Title: Metabolite changes in wild-type Chlamydomonas reinhardtii entering sulfur-deprived hydrogen production

Wild-type Chlamydomonas reinhardtii (strain CC406) was sampled in acetate medium before hydrogen production and again during it. For the hydrogen phase, cells were washed into sulfur-depleted medium with 1 mM glucose and kept in sealed bioreactors under strong continuous light. Sulfur starvation lowers photosystem II activity, so the culture becomes anaerobic and the oxygen-sensitive hydrogenase is switched on.

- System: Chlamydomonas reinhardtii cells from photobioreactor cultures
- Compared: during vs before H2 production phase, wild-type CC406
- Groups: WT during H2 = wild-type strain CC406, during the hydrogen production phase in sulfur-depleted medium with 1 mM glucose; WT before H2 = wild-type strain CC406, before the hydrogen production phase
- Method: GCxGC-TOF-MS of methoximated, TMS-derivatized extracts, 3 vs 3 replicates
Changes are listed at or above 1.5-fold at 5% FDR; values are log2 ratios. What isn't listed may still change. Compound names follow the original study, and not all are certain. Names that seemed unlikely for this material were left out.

Of 15 compounds compared, 1 was higher and 1 lower in “WT during H2” than in “WT before H2”.

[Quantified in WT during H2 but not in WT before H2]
Guanine: 3/3 replicates.

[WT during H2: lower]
Homoserine: -4.1, 3/3 agree.

Homoserine, a branch-point precursor of threonine and the sulfur amino acid methionine, fell steeply during the hydrogen phase. Guanine appeared, consistent with nucleotide turnover under starvation. The same shifts are seen in a high-hydrogen strain, so they reflect the change of condition and not strain background.